**Serum metabolite changes in rats with doxorubicin-induced heart failure**

Doxorubicin is an anthracycline chemotherapy drug whose dose-dependent damage to heart muscle is used to model heart failure in rodents. Rats given doxorubicin were compared with healthy controls. Serum was collected after a 12-hour fast and profiled by untargeted reverse-phase LC-MS in both ionization modes.

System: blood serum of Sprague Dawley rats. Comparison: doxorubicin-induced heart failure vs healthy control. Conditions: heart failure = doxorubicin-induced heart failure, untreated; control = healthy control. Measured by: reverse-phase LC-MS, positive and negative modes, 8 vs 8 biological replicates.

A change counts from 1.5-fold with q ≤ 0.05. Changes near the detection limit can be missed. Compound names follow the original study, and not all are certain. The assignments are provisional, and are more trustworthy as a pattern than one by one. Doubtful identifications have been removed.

Of 30 compounds tested, 9 were higher and 6 lower in “heart failure” than in “control”.

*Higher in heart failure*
- LPE 22:6; 12x, 8/8 agree
- LPC 18:1; 3.6x, 8/8 agree
- LPE 20:4; 3.5x, 8/8 agree
- EPA; 3.1x, 8/8 agree
- PC 16:0_20:4; 3x, 8/8 agree
- CAR 18:0; 2.6x, 8/8 agree
- LPC 18:2; 2.1x, 8/8 agree
- Citrulline; 1.9x, 8/8 agree
- LPE 18:2; 1.8x, 8/8 agree

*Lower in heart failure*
- FA 20:2; 17x, 8/8 agree
- Tricosanoic acid; 9.3x, 8/8 agree
- CAR 2:0; 2.9x, 8/8 agree
- Carnitine; 2.7x, 8/8 agree
- Tryptophan; 2.7x, 8/8 agree
- 2-Methylbutyrylcarnitine; 2.5x, 8/8 agree

Several lysophospholipids carrying polyunsaturated chains are higher in the heart-failure rats, most strongly LPE 22:6, along with LPE 20:4 and LPC 18:2. Free carnitine, acetylcarnitine and tryptophan are lower. Doxorubicin also injures liver, kidney and other tissues, so these serum shifts reflect systemic toxicity as well as cardiac failure.